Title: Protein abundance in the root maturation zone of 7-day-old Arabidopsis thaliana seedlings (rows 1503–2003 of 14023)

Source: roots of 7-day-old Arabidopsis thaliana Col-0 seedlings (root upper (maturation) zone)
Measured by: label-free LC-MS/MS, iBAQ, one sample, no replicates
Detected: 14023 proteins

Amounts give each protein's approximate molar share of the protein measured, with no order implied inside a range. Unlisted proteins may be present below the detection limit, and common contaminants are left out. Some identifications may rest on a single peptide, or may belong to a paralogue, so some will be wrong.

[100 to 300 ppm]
AAPT2 – Choline/ethanolaminephosphotransferase 2
AATP1 – ADP,ATP carrier protein 1, chloroplastic
ABC1 – Protein ABC transporter 1, mitochondrial
ACLA-1 – ATP-citrate synthase alpha chain protein 1
ACX2 – Acyl-coenzyme A oxidase 2, peroxisomal
ALPHAC-AD – AP-2 complex subunit alpha-2
APG – GDSL esterase/lipase APG
APX3 – L-ascorbate peroxidase 3
ARAC5 – Rac-like GTP-binding protein ARAC5
ASMT – Acetylserotonin O-methyltransferase
At1g21440 – At1g21440
At1g51650 – ATP synthase subunit epsilon, mitochondrial
At1g64650 – Molybdate-anion transporter
At1g70730 – Probable phosphoglucomutase, cytoplasmic 2
At1g77330 – 1-aminocyclopropane-1-carboxylate oxidase 5
At2g24580 – Probable sarcosine oxidase
At2g43590 – Endochitinase At2g43590
At3g01520 – Universal stress protein A-like protein
At3g07570 – Cytochrome b561 and DOMON domain-containing protein At3g07570
At3g15260 – Probable protein phosphatase 2C 39
At3g16530 – Lectin-like protein At3g16530
At3g46280 – Uncharacterized protein At3g46280
At4g24130 – (thale cress) hypothetical protein
AT5G05500
At5g05670 – Signal recognition particle receptor subunit beta
At5g16590 – Probable inactive receptor kinase At5g16590
At5g17530 – phosphoglucomutase (alpha-D-glucose-1,6-bisphosphate-dependent)
At5g19240 – Uncharacterized GPI-anchored protein At5g19240
At5g22140 – FAD/NAD(P)-binding oxidoreductase family protein
At5g27430 – Signal peptidase complex subunit 3B
At5g27450 – Mevalonate kinase
At5g39410 – Probable mitochondrial saccharopine dehydrogenase-like oxidoreductase At5g39410
AT5G41970
At5g53850 – Probable bifunctional methylthioribulose-1-phosphate dehydratase/enolase-phosphatase E1
AT5G54760
BRR2A – DExH-box ATP-dependent RNA helicase DExH12
CSN5A – COP9 signalosome complex subunit 5a
CYP20-3 – Peptidyl-prolyl cis-trans isomerase CYP20-3, chloroplastic
CYP83A1 – Cytochrome P450 83A1
CYTB5-B – Cytochrome b5 isoform B
ECR1 – NEDD8-activating enzyme E1 catalytic subunit
emb1129
emb2734
ENODL9 – Early nodulin-like protein 9
ERDJ2A – DnaJ protein ERDJ2A
FAX1 – Protein FATTY ACID EXPORT 1, chloroplastic
FTSH3 – ATP-dependent zinc metalloprotease FTSH 3, mitochondrial
GRXS12 – Monothiol glutaredoxin-S12, chloroplastic
GSTU24 – Glutathione S-transferase U24
HEXO3 – Beta-hexosaminidase 3
HOP1 – Hsp70-Hsp90 organizing protein 1
LRX1 – Leucine-rich repeat extensin-like protein 1
LTPG11 – Non-specific lipid transfer protein GPI-anchored 11
MOS11 – Protein MODIFIER OF SNC1 11
MPC3 – Mitochondrial pyruvate carrier 3
MSR1 – Protein MANNAN SYNTHESIS-RELATED 1
OTU2 – OVARIAN TUMOR DOMAIN-containing deubiquitinating enzyme 2
PDIL1-6 – Protein disulfide isomerase-like 1-6
PER49 – Peroxidase 49
PLDDELTA – Phospholipase D delta
PYD2 – Dihydropyrimidinase
RABA1C – Ras-related protein RABA1c
RAD23A – Probable ubiquitin receptor RAD23a
RAPTOR1 – Regulatory-associated protein of TOR 1
RBP47A – Polyadenylate-binding protein RBP47A
RPL18AC – Large ribosomal subunit protein eL20x
RPP0C – Large ribosomal subunit protein uL10x
RPS11B – Small ribosomal subunit protein uS17y
RPS15AD – Small ribosomal subunit protein uS8x
RS41 – Serine/arginine-rich splicing factor RS41
SIP1-1 – Aquaporin SIP1-1
SMD1A – Small nuclear ribonucleoprotein SmD1a
STT3A – Dolichyl-diphosphooligosaccharide--protein glycosyltransferase subunit STT3A
TIP2-3 – Aquaporin TIP2-3
URH2 – Probable uridine nucleosidase 2
VHA-F – V-type proton ATPase subunit F
WLIM1 – LIM domain-containing protein WLIM1

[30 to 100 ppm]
4CL2 – 4-coumarate--CoA ligase 2
AATP2 – ADP,ATP carrier protein 2, chloroplastic
ABCC1 – ABC transporter C family member 1
ABCF3 – ABC transporter F family member 3
ABCF4 – ABC transporter F family member 4
ACA11 – Putative calcium-transporting ATPase 11, plasma membrane-type
ACC1 – Acetyl-CoA carboxylase 1
ACCT1 – Acetyl-CoA acetyltransferase 1
ADT6 – Arogenate dehydratase/prephenate dehydratase 6, chloroplastic
AGD5 – ADP-ribosylation factor GTPase-activating protein AGD5
AGO1 – Protein argonaute 1
AHA3 – ATPase 3, plasma membrane-type
AHL22 – AT-hook motif nuclear-localized protein 22
AIG2C – Protein AIG2 C
ALDH2B7 – Aldehyde dehydrogenase family 2 member B7, mitochondrial
ALDH3F1 – Aldehyde dehydrogenase family 3 member F1
AMPD – AMP deaminase
AOC3 – Allene oxide cyclase 3, chloroplastic
AP1M2 – AP-1 complex subunit mu-2
AP2M – AP-2 complex subunit mu
AP4M – AP-4 complex subunit mu
APS2 – ATP sulfurylase 2
APT3 – Adenine phosphoribosyltransferase 3
APXS – L-ascorbate peroxidase S, chloroplastic/mitochondrial
ARP7 – Actin-related protein 7
ASD1 – Alpha-L-arabinofuranosidase 1
ASE2 – Amidophosphoribosyltransferase 2, chloroplastic
At1g05350 – Ubiquitin-like modifier-activating enzyme 5
At1g06760 – Histone H1.1
At1g12010 – 1-aminocyclopropane-1-carboxylate oxidase 3
At1g13830 – Carbohydrate-binding X8 domain superfamily protein
At1g14650 – Probable splicing factor 3A subunit 1
At1g16740 – 50S ribosomal protein L20
At1g19880 – Regulator of chromosome condensation (RCC1) family protein
At1g21900 – Transmembrane emp24 domain-containing protein p24delta5
At1g23100 – Protein groES
At1g27030 – 2-oxoadipate dioxygenase/decarboxylase
At1g27090 – (thale cress) hypothetical protein
At1g27530 – Ubiquitin-fold modifier-conjugating enzyme 1
At1g29370 – GBF-interacting protein 1 N-terminal domain-containing protein
At1g30730 – Berberine bridge enzyme-like 11
At1g33590 – Leucine-rich repeat (LRR) family protein
At1g36050 – Uncharacterized protein At1g36050
At1g53070 – Lectin-like protein At1g53070
At1g55160 – WAS/WASL-interacting family protein
At1g56700 – Peptidase C15, pyroglutamyl peptidase I-like protein
At1g59960 – NADP-dependent oxidoreductase domain-containing protein
At1g60070 – AP-1 complex subunit gamma-2
At1g61730 – Probable transcription factor At1g61730
At1g64880 – S5 DRBM domain-containing protein
At1g66680 – AR401
At1g67680 – Signal recognition particle subunit SRP72
At1g69460 – Transmembrane emp24 domain-containing protein p24delta10
At1g73180 – Eukaryotic translation initiation factor 2A
At1g73620 – Pathogenesis-related thaumatin superfamily protein
AT1G74910
At1g75680 – Endoglucanase 10
At1g76810 – Translation initiation factor IF-2 like protein
At1g78040 – Pollen Ole e 1 allergen and extensin family protein
At1g78150 – (thale cress) hypothetical protein
At1g78830 – EP1-like glycoprotein 2
At1g79260 – Peroxynitrite isomerase Rv2717c
At1g79390 – (thale cress) hypothetical protein
At1g79990 – Coatomer subunit beta'-1
At2g03820 – 60S ribosomal export protein NMD3
At2g16940 – At2g16940
At2g20930 – AT2G20930 protein
At2g22400 – Uncharacterized protein At2g22400
At2g25280 – Protein MEMO1
At2g25670 – (thale cress) hypothetical protein
At2g31490 – At2g31490
At2g33220 – NADH dehydrogenase [ubiquinone] 1 alpha subcomplex subunit 13-B
At2g37990 – Ribosome biogenesis regulatory protein homolog
At2g46140 – Desiccation-related protein At2g46140
At3g01130 – ATP synthase E chain
At3g02880 – Probable inactive receptor kinase At3g02880
At3g04600 – Tryptophan--tRNA ligase, cytoplasmic
At3g04780 – PITH domain-containing protein At3g04780
At3g06035 – Uncharacterized GPI-anchored protein At3g06035
At3g07090 – AT3G07090 protein
At3g11800 – (thale cress) hypothetical protein
At3g12130 – Zinc finger CCCH domain-containing protein 36
At3g15290 – (thale cress) hypothetical protein
At3g15810 – Protein LURP-one-related 12
At3g18580 – (thale cress) hypothetical protein
At3g23300 – Probable methyltransferase PMT1
AT3G23570
At3g26720 – Alpha-mannosidase At3g26720
At3g26760 – Alcohol dehydrogenase-like protein
AT3G47800
At3g49470 – Nascent polypeptide-associated complex subunit alpha-like protein 2
At3g51000 – soluble epoxide hydrolase
At3g51050 – FG-GAP repeat-containing protein
At3g51350 – Eukaryotic aspartyl protease family protein
At3g54040 – PAR1 protein
At3g56460 – Enoyl reductase (ER) domain-containing protein
At4g01700 – Glycoside hydrolase family 19 catalytic domain-containing protein
At4g02290 – Endoglucanase 17
At4g02340 – soluble epoxide hydrolase
At4g02860 – Uncharacterized protein At4g02860
At4g04200 – Signal peptidase complex subunit 2
At4g06744 – Uncharacterized protein At4g06744
At4g09670 – Uncharacterized oxidoreductase At4g09670
At4g09750 – NAD(P)-binding Rossmann-fold superfamily protein
AT4G10750
At4g12490 – pEARLI1-like lipid transfer protein 2
AT4G14060
At4g15770 – At4g15770
At4g16380 – Heavy metal transport/detoxification superfamily protein
AT4G17720
At4g17830 – Acetylornithine deacetylase
At4g21660 – Spliceosome associated protein-like
At4g24330 – At4g24330
At4g28400 – Probable protein phosphatase 2C 58
AT4G29520
At4g29870 – At4g29870
AT4G38350
At4g39280 – Phenylalanine--tRNA ligase alpha subunit, cytoplasmic
At5g01650 – Tautomerase/MIF superfamily protein
At5g02570 – Histone H2B.9
At5g03460 – (thale cress) hypothetical protein
At5g04420 – Acyl-CoA-binding domain-containing protein
AT5G04750
At5g06060 – Tropinone reductase homolog At5g06060
At5g06110 – Cell division related protein-like
At5g08100 – Isoaspartyl peptidase/L-asparaginase 1
At5g08180 – H/ACA ribonucleoprotein complex subunit 2-like protein
AT5G08570
At5g11680 – Classical AGP protein
At5g11900 – Translation machinery-associated protein 22
At5g12410 – THUMP domain-containing protein
At5g13030 – Selenoprotein O
At5g18400 – Anamorsin homolog
At5g18970 – (thale cress) hypothetical protein
At5g21060 – Homoserine dehydrogenase
At5g23575 – Uncharacterized protein At5g23575
AT5G25757
AT5G36210
At5g38020 – At5g38020
At5g38830 – Cysteine--tRNA ligase 2, cytoplasmic
At5g38890 – At5g38890
At5g39590 – (thale cress) hypothetical protein
At5g40450 – Uncharacterized protein At5g40450
AT5G40490
AT5G40510
At5g42250 – Alcohol dehydrogenase-like 7
At5g43580 – Uncharacterized protein At5g43580
At5g45510 – Probable disease resistance protein At5g45510
At5g46900 – (thale cress) hypothetical protein
At5g47890 – NADH dehydrogenase [ubiquinone] 1 alpha subcomplex subunit 2
AT5G48430
At5g53070 – Large ribosomal subunit protein bL9c
At5g54750 – Trafficking protein particle complex subunit
At5g55610 – Isopentenyl-diphosphate delta-isomerase
At5g57120 – Srp40 C-terminal domain-containing protein
At5g61820 – Stress up-regulated Nod 19 protein
At5g62340 – (thale cress) hypothetical protein
At5g62930 – GDSL esterase/lipase At5g62930
At5g64400 – (thale cress) hypothetical protein
At5g65750 – 2-oxoglutarate dehydrogenase, E1 component
AT5G65760
At5g66530 – glucose-6-phosphate 1-epimerase
AT5G66860
ATARFC1
ATJ2 – Chaperone protein dnaJ 2
atpA – ATP synthase subunit alpha, chloroplastic
ATR1 – NADPH--cytochrome P450 reductase 1
AVPL1 – Pyrophosphate-energized membrane proton pump 2
AXR1 – NEDD8-activating enzyme E1 regulatory subunit AXR1
AXR4 – Protein AUXIN RESPONSE 4
BAHD1 – BAHD acyltransferase At5g47980
BCAT5 – Branched-chain-amino-acid aminotransferase 5, chloroplastic
BGAL6 – Beta-galactosidase 6
BGLU15 – Beta-glucosidase 15
BGLU25 – Probable inactive beta-glucosidase 25
BGLU26 – Beta-glucosidase 26, peroxisomal
BIG5 – Brefeldin A-inhibited guanine nucleotide-exchange protein 5
CAD9 – Probable cinnamyl alcohol dehydrogenase 9
CAR10 – Protein C2-DOMAIN ABA-RELATED 10
CCaP3 – Cytosolic calcium-binding protein 3
CCR1 – Cinnamoyl-CoA reductase 1
CHC1 – Clathrin heavy chain 1
CHY1 – 3-hydroxyisobutyryl-CoA hydrolase 1
CIA1 – Protein CIA1
CLMP1 – Protein CLMP1
CPN10-1 – 10 kDa chaperonin 1, chloroplastic
CRWN1 – Protein CROWDED NUCLEI 1
CXE12 – Probable carboxylesterase 12
CYP40 – Peptidyl-prolyl cis-trans isomerase CYP40
CYP51G1 – Sterol 14-demethylase
CYP708A2 – Cytochrome P450 708A2
CYP71B2 – Cytochrome P450 71B2
CYS4 – Cysteine proteinase inhibitor 4
CYSD2 – Bifunctional L-3-cyanoalanine synthase/cysteine synthase D2
CYTB5-C – Cytochrome B5 isoform C
DAPB1 – 4-hydroxy-tetrahydrodipicolinate reductase 1, chloroplastic
DBP – Remorin
DDB1A – DNA damage-binding protein 1a
DHDPS2 – 4-hydroxy-tetrahydrodipicolinate synthase 2, chloroplastic
DRMH1 – Dormancy-associated protein homolog 1
DSK2A – Ubiquitin domain-containing protein DSK2a
ECI2 – Enoyl-CoA delta isomerase 2, peroxisomal
ECT4 – YTH domain-containing protein ECT4
EIF(ISO)4G1 – Eukaryotic translation initiation factor isoform 4G-1
ELF5A-1 – Eukaryotic translation initiation factor 5A-1
EMB2731 – ER membrane protein complex subunit 8/9 homolog
ENDO5 – Endonuclease 5
ENO3 – Cytosolic enolase 3
ENODL13 – Early nodulin-like protein 13
EP3 – Endochitinase EP3
EPSIN1 – Clathrin interactor EPSIN 1
EXPA17 – Putative expansin-A17
EXPB1 – Expansin-B1
FAAH – Fatty acid amide hydrolase
FAH – Fumarylacetoacetase
FATA – Oleoyl-acyl carrier protein thioesterase 1, chloroplastic
FAX2 – Protein FATTY ACID EXPORT 2, chloroplastic
FBA2 – Fructose-bisphosphate aldolase 2, chloroplastic
FKBP53 – Peptidyl-prolyl cis-trans isomerase FKBP53
FLA15 – Fasciclin-like arabinogalactan protein 15
FLK – Flowering locus K homology domain
FMOGS-OX5 – Flavin-containing monooxygenase FMO GS-OX5
FOLD4 – Bifunctional protein FolD 4, chloroplastic
FPGS1 – Folylpolyglutamate synthase
FYPP3 – Phytochrome-associated serine/threonine-protein phosphatase 3
G6PD5 – Glucose-6-phosphate 1-dehydrogenase 5, cytoplasmic
GASA4 – Gibberellin-regulated protein 4
GCD1 – Small ribosomal subunit protein mS75
GER1 – GDP-L-fucose synthase 1
GER2 – Putative GDP-L-fucose synthase 2
GET3A – ATPase GET3A
GH3.17 – Indole-3-acetic acid-amido synthetase GH3.17
GLB1 – Nitrogen regulatory protein P-II homolog
GLCNAC1PUT1 – UDP-N-acetylglucosamine diphosphorylase 1
GLDH – L-galactono-1,4-lactone dehydrogenase, mitochondrial
GRXS17 – Monothiol glutaredoxin-S17
GULLO5 – L-gulonolactone oxidase 5
HAG2 – Histone acetyltransferase type B catalytic subunit
HAT – Zinc finger BED domain-containing protein DAYSLEEPER
HIPL2 – HIPL2 protein
HIR3 – Hypersensitive-induced response protein 3
HIR4 – Hypersensitive-induced response protein 4
HIT4 – Protein HEAT INTOLERANT 4
HLB1 – Protein HLB1
HMT-2 – Homocysteine S-methyltransferase 2
HON5
HP30-2 – Chloroplastic import inner membrane translocase subunit HP30-2
HSP70-2 – Heat shock 70 kDa protein 2
HSP70-4 – Heat shock 70 kDa protein 4
HTD1 – Protein HEAT STRESS TOLERANT DWD 1
IBR3 – Probable acyl-CoA dehydrogenase IBR3
ICDH – Peroxisomal isocitrate dehydrogenase [NADP]
IDH6 – Isocitrate dehydrogenase [NAD] catalytic subunit 6, mitochondrial
IGMT4 – Indole glucosinolate O-methyltransferase 4
IMDH2 – 3-isopropylmalate dehydrogenase 2, chloroplastic
IPMS2 – 2-isopropylmalate synthase 2, chloroplastic
IPS1 – Inositol-3-phosphate synthase isozyme 1
IPS3 – Probable inositol 3-phosphate synthase isozyme 3
ITPK1 – Inositol-tetrakisphosphate 1-kinase 1
IVD – Isovaleryl-CoA dehydrogenase, mitochondrial
JAL32 – Jacalin-related lectin 32
KAS2 – 3-oxoacyl-[acyl-carrier-protein] synthase II, chloroplastic
KOR – Endoglucanase 25
LACS7 – Long chain acyl-CoA synthetase 7, peroxisomal
LACS8 – Long chain acyl-CoA synthetase 8
LACS9 – Long chain acyl-CoA synthetase 9, chloroplastic
LON1 – Lon protease homolog 1, mitochondrial
LSM2 – Sm-like protein LSM2
LTPG13 – Non-specific lipid transfer protein GPI-anchored 13
MAP1A – Methionine aminopeptidase 1A
MBD10 – Methyl-CpG-binding domain-containing protein 10
MBS2 – Protein METHYLENE BLUE SENSITIVITY 2
MLP31 – MLP-like protein 31
MLP43 – MLP-like protein 43
MO2 – Monooxygenase 2
MPC1 – Mitochondrial pyruvate carrier 1
MRF3 – MA3 DOMAIN-CONTAINING TRANSLATION REGULATORY FACTOR 3
MRPL11
MSI1 – Histone-binding protein MSI1
MSR4 – Peptide methionine sulfoxide reductase A4, chloroplastic
MTACP2 – Acyl carrier protein 2, mitochondrial
MTK – Methylthioribose kinase
NANA – Aspartic proteinase NANA, chloroplast
NAP1;3 – Nucleosome assembly protein 1;3
NBP35 – Cytosolic Fe-S cluster assembly factor NBP35
NFD3 – Small ribosomal subunit protein uS11m
NLP3 – Omega-amidase, chloroplastic
NMT3 – Phosphoethanolamine N-methyltransferase 3
NOP2A – 25S rRNA (cytosine-C(5))-methyltransferase NOP2A
NPF8.3 – Protein NRT1/ PTR FAMILY 8.3
NQR
NRPB3 – DNA-directed RNA polymerases II, IV and V subunit 3
OMR1 – Threonine dehydratase biosynthetic, chloroplastic
OOP – Organellar oligopeptidase A, chloroplastic/mitochondrial
OPR2 – 12-oxophytodienoate reductase 2
ORP3B – Oxysterol-binding protein-related protein 3B
ORP3C – Oxysterol-binding protein-related protein 3C
ORRM2 – Organelle RRM domain-containing protein 2, mitochondrial
PAF2 – Proteasome subunit alpha type-1-B
PAHX – Phytanoyl-CoA dioxygenase
PAI1 – N-(5'-phosphoribosyl)anthranilate isomerase 1, chloroplastic
PAP13 – Probable plastid-lipid-associated protein 13, chloroplastic
PAT1 – Anthranilate phosphoribosyltransferase, chloroplastic
PBD1 – Proteasome subunit beta type-2-A
PCAP2 – Plasma membrane-associated cation-binding protein 2
PCK2 – Phosphoenolpyruvate carboxykinase (ATP) 2
PDF1 – Protodermal factor 1
PDF2.2 – Defensin-like protein 2
PDIL2-2 – Protein disulfide-isomerase like 2-2
PDIL5-1 – Protein disulfide-isomerase 5-1
PDIL5-2 – Protein disulfide-isomerase 5-2
PDX12 – Pyridoxal 5'-phosphate synthase-like subunit PDX1.2
PER38 – Peroxidase 38
PER51 – Peroxidase 51
PEX11E – Peroxisomal membrane protein 11E
PHB2 – Prohibitin-2, mitochondrial
PHB6 – Prohibitin-6, mitochondrial
PIP1.4 – Probable aquaporin PIP1-4
PKP3 – Plastidial pyruvate kinase 3, chloroplastic
PLDGAMMA1 – Phospholipase D gamma 1
PLIM2A – LIM domain-containing protein PLIM2a
PMD2 – Peroxisomal and mitochondrial division factor 2
PMK – Phosphomevalonate kinase, peroxisomal
PP2A1 – Serine/threonine-protein phosphatase PP2A-1 catalytic subunit
PREP1 – Presequence protease 1, chloroplastic/mitochondrial
PRL1 – Protein pleiotropic regulatory locus 1
PRMT10 – Protein arginine N-methyltransferase PRMT10
PRMT13 – Probable histone-arginine methyltransferase 1.3
PRP39-1 – Pre-mRNA-processing factor 39-1
PRP8A – Pre-mRNA-processing-splicing factor 8A
PUR5 – Phosphoribosylformylglycinamidine cyclo-ligase, chloroplastic
PUR7 – Phosphoribosylaminoimidazole-succinocarboxamide synthase, chloroplastic
PYL1 – Abscisic acid receptor PYL1
RABA1E – Ras-related protein RABA1e
RABA2C – Ras-related protein RABA2c
RAD23B – Ubiquitin receptor RAD23b
RAE1 – Protein RAE1
RANBP1B – Ran-binding protein 1 homolog b
RFS6 – Probable galactinol--sucrose galactosyltransferase 6
RH53 – DEAD-box ATP-dependent RNA helicase 53, mitochondrial
RH8 – DEAD-box ATP-dependent RNA helicase 8
RH9 – DEAD-box ATP-dependent RNA helicase 9, mitochondrial
RIN1 – RuvB-like protein 1
RNP1 – Heterogeneous nuclear ribonucleoprotein 1
RPI3 – Probable ribose-5-phosphate isomerase 3, chloroplastic
RPL1 – Large ribosomal subunit protein uL1c
RPL10AB – Large ribosomal subunit protein uL1y
RPL2-N – Large ribosomal subunit protein uL2mz, N-terminal part
RPL24C – Probable ribosome biogenesis protein RLP24
RPL26B – Large ribosomal subunit protein uL24y
RPL35D – Large ribosomal subunit protein uL29w
RPL7A – Large ribosomal subunit protein uL30z
RPN7 – 26S proteasome non-ATPase regulatory subunit 6 homolog
RPP1B – Large ribosomal subunit protein P1z
RPS21B – Small ribosomal subunit protein eS21z
RPS26C – Small ribosomal subunit protein eS26x
RPS29A – Small ribosomal subunit protein uS14z/uS14y/uS14x
RPS4D – Small ribosomal subunit protein eS4x
RPS9M – Small ribosomal subunit protein uS9m
RTNLB4 – Reticulon-like protein B4
RZ1A – Glycine-rich RNA-binding protein RZ1A
SAG21 – Protein SENESCENCE-ASSOCIATED GENE 21, mitochondrial
SAT5 – Serine acetyltransferase 5
SBP2 – Selenium-binding protein 2
SBT1.6 – Subtilisin-like protease SBT1.6
SCL30A – Serine/arginine-rich SC35-like splicing factor SCL30A
SCPL29 – Serine carboxypeptidase-like 29
SDC – Serine decarboxylase
SDR1 – (+)-neomenthol dehydrogenase
SE – Serrate RNA effector molecule
SEC24B – Protein transport protein SEC24 B
SKD1 – Protein SUPPRESSOR OF K(+) TRANSPORT GROWTH DEFECT 1
SKS1 – Monocopper oxidase-like protein SKS1
SMT3 – 24-methylenesterol C-methyltransferase 3
SPP2 – Probable sucrose-phosphatase 2
SR34A – Serine/arginine-rich splicing factor SR34A
SRP-54C – Signal recognition particle subunit SRP54 3
SSL10 – Protein STRICTOSIDINE SYNTHASE-LIKE 10
STR18 – Thiosulfate sulfurtransferase 18
STR2 – Thiosulfate/3-mercaptopyruvate sulfurtransferase 2
STT3B – Dolichyl-diphosphooligosaccharide--protein glycosyltransferase subunit STT3B
STY46 – Serine/threonine-protein kinase STY46
SUS1 – Sucrose synthase 1
SYP22 – Syntaxin-22
SYT5 – Synaptotagmin-5
TED6 – Protein TRACHEARY ELEMENT DIFFERENTIATION-RELATED 6
TET6 – Tetraspanin-6
TIC40 – Protein TIC 40, chloroplastic
TIF3E1 – Eukaryotic translation initiation factor 3 subunit E
TIF4A-3 – Eukaryotic initiation factor 4A-3
TIM13 – Mitochondrial import inner membrane translocase subunit TIM13
TIM17-2 – Mitochondrial import inner membrane translocase subunit TIM17-2
TIM50 – Mitochondrial import inner membrane translocase subunit TIM50
TMN11 – Transmembrane 9 superfamily member 11
TMN3 – Transmembrane 9 superfamily member 3
TPK1 – Thiamine pyrophosphokinase 1
TPLATE – Protein TPLATE
TPR3
TPS7 – Probable alpha,alpha-trehalose-phosphate synthase [UDP-forming] 7
TRM82
TUBB7 – Tubulin beta-7 chain
UBA2C – UBP1-associated protein 2C
UBC4 – Ubiquitin-conjugating enzyme E2 4
UBP12 – Ubiquitin C-terminal hydrolase 12
UCH3 – Ubiquitin carboxyl-terminal hydrolase 3
UGT71C5 – UDP-glycosyltransferase 71C5
UGT73B1 – UDP-glycosyltransferase 73B1
UGT85A2 – UDP-glycosyltransferase 85A2
UREG – Urease accessory protein G
UVR8 – Ultraviolet-B receptor UVR8
UXS1 – UDP-glucuronic acid decarboxylase 1
VCS – Enhancer of mRNA-decapping protein 4
VHA-a2 – V-type proton ATPase subunit a2
VHA-G2 – V-type proton ATPase subunit G2
VIP3 – WD repeat-containing protein VIP3
VLN3 – Villin-3
VPS18 – Vacuolar sorting protein 18
VPS26B – Vacuolar protein sorting-associated protein 26B
VSR7 – Vacuolar-sorting receptor 7
XEG113 – Arabinosyltransferase XEG113
XK2 – Xylulose kinase 2
XTH20 – Xyloglucan endotransglucosylase/hydrolase protein 20
XYLA – Xylose isomerase
YKT61 – VAMP-like protein YKT61